== PI 40:6 ==

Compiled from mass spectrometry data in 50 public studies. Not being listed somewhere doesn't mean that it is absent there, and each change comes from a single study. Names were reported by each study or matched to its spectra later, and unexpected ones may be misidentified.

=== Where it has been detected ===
  blood plasma (Homo sapiens) [5 studies]
  heart (Mus musculus) [5 studies]
  liver (Mus musculus) [5 studies]
  blood serum (Homo sapiens) [2 studies]
  longissimus dorsi muscle (Ovis aries) [2 studies]
  larva (Danio rerio) [1 study]
  liver (Eleutheronema tetradactylum) [1 study]
  brain (Eleutheronema tetradactylum) [1 study]
  blood plasma (Gadus morhua) [1 study]
  foreskin fibroblasts (Homo sapiens) [1 study]
  HL-60 cells (Homo sapiens) [1 study]
  Huh7 cells (Homo sapiens) [1 study]
  skeletal muscle (Homo sapiens) [1 study]
  iPSC-derived brain organoids (Homo sapiens) [1 study]
  heart left ventricle (Homo sapiens) [1 study]
  neuroblastoma PDX-derived organoid cells (Homo sapiens) [1 study]
  A549 cells (Homo sapiens) [1 study]
  seminal plasma (Homo sapiens) [1 study]
  breast milk (Homo sapiens) [1 study]
  esophageal squamous cell carcinoma cells (Homo sapiens) [1 study]
  sperm (Mus musculus) [1 study]
  gastrocnemius muscle (Mus musculus) [1 study]
  spleen B cells (Mus musculus) [1 study]
  blood plasma (Mus musculus) [1 study]
  C2C12 cells (Mus musculus) [1 study]
  hepatocytes (Mus musculus) [1 study]
  blood serum (Mus musculus) [1 study]
  inner ear (Mus musculus) [1 study]
  CD8-positive T cells (Mus musculus) [1 study]
  cerebral cortex (Mus musculus) [1 study]
  alveolar macrophages (Mus musculus) [1 study]
  ovary (Mytilus edulis) [1 study]
  testis (Mytilus edulis) [1 study]
  blood plasma (Rattus norvegicus) [1 study]
  blood serum (Rattus norvegicus) [1 study]
  intestine (Seriola dumerili) [1 study]

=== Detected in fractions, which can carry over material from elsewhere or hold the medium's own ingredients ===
  retina, photoreceptor outer segments (Danio rerio) [1 study]
  liver, microsomes (Gadus morhua) [1 study]
  hepatocytes, lipid droplets (Mus musculus) [1 study]

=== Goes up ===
  mouse C2C12 cells; brown adipocyte-like differentiation (96 h) vs undifferentiated, wild type: 2.3-fold (n=3)
  splenic CD8+ T cells from 8-week-old C57BL/6J mice, cultured in vitro; 48 h activation vs naive (0 h): 5-fold (n=3)

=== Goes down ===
  heart tissue of mice; two-hit HFpEF (high-fat diet + L-NAME) vs control: 1.6-fold (n=3)
  heart tissue of C57BL/6J mice; four weeks of swimming exercise vs sedentary: 1.8-fold (n=5)
  heart of mice; nicotinamide riboside chow (8 weeks) vs control chow, Taz knockout: 1.8-fold (n=6)
  liver of mice; methionine-choline deficient diet vs control diet: 4.9-fold (n=6)
  seminal plasma of men; gonadotropin-treated idiopathic hypogonadotropic hypogonadism vs healthy: 2.7-fold (n=13)